Title: Paraxanthine

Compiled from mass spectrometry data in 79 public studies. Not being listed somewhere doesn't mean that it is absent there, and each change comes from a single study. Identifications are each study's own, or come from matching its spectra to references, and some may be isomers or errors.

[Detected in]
- blood serum (Homo sapiens); 27 studies
- blood plasma (Homo sapiens); 24 studies
- feces (Homo sapiens); 7 studies
- urine (Homo sapiens); 6 studies
- saliva (Homo sapiens); 2 studies
- breast milk (Homo sapiens); 2 studies
- synovial fluid (Homo sapiens); 2 studies
- vaginal secretion (Homo sapiens); 1 study
- dried blood spot (Homo sapiens); 1 study
- cerebrospinal fluid (Homo sapiens); 1 study
- seminal plasma (Homo sapiens); 1 study
- vitreous humor (Homo sapiens); 1 study
- bronchial epithelial lining fluid (Homo sapiens); 1 study
- sputum (Homo sapiens); 1 study
- sweat (Homo sapiens); 1 study
- skin (Homo sapiens); 1 study
- semen (Homo sapiens); 1 study
- colorectum (Homo sapiens); 1 study
- feces (Mus musculus); 1 study
- esophagus (Rattus norvegicus); 1 study

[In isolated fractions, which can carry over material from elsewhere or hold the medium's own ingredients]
- urine, extracellular vesicles (Homo sapiens); 1 study

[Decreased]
- human EDTA blood plasma from adults in HLA-identical sibling stem cell transplant pairs; transplant recipients at acute GVHD onset vs healthy sibling donors: 3.3× (n=26)
- human blood serum; liver cirrhosis vs healthy: 13× (n=26)